**Ala-Ser**

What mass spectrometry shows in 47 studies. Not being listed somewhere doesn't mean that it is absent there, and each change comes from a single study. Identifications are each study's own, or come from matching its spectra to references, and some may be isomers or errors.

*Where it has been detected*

• feces (Mus musculus); 8 studies
• blood serum (Homo sapiens); 3 studies
• feces (Homo sapiens); 3 studies
• colon contents (Mus musculus); 3 studies
• cecal contents (Gallus gallus); 2 studies
• intestinal contents (Mus musculus); 2 studies
• liver (Mus musculus); 2 studies
• longissimus dorsi muscle (Ovis aries); 2 studies
• intestinal contents (Acrossocheilus fasciatus); 1 study
• jejunum (Bos grunniens); 1 study
• jejunum (Bos grunniens with Escherichia coli); 1 study
• jejunum (Bos grunniens with Escherichia coli with Pediococcus pentosaceus); 1 study
• CHO cells (Cricetulus griseus); 1 study
• intestine (Ctenopharyngodon idella); 1 study
• jejunal contents (Gallus gallus); 1 study
• cultured cells (Helicobacter pylori); 1 study
• HEK293 cells (Homo sapiens); 1 study
• AGS cells (Homo sapiens); 1 study
• saliva (Homo sapiens); 1 study
• blood plasma (Homo sapiens); 1 study
• biliary organoids (Homo sapiens); 1 study
• uterine fluid (Homo sapiens); 1 study
• H9 embryonic stem cells (Homo sapiens); 1 study
• heart left ventricle (Mus musculus); 1 study
• colonic contents (Mus musculus); 1 study
• longissimus dorsi muscle (Oryctolagus cuniculus); 1 study
• esophagus (Rattus norvegicus); 1 study
• feces (Rattus norvegicus); 1 study
• blood serum (Sus scrofa); 1 study

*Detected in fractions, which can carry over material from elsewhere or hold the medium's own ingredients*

• cultured cells, culture medium (Enterococcus faecium); 1 study
• cultured cells, outer membrane vesicles (Escherichia coli); 1 study
• cultured cells, culture medium (Lacticaseibacillus rhamnosus); 1 study
• cultured cells, outer membrane vesicles (Lactococcus lactis); 1 study
• cultured cells, culture medium (Limosilactobacillus fermentum); 1 study

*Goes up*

• uric acid (6400 µmol/L, 48 h) vs MRS medium alone — conditioned MRS medium of Lacticaseibacillus rhamnosus M2b cultures — 1.5× (n=6)

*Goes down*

• DSS-induced colitis vs healthy — feces of mice — 15× (n=9)
• myocardial ischemia-reperfusion (infarct border zone) vs sham — left ventricular myocardium of male C57BL/6J mice — 2.1× (n=8)
• ETEC challenge vs unchallenged control — jejunum of yak calves — 1.7× (n=8)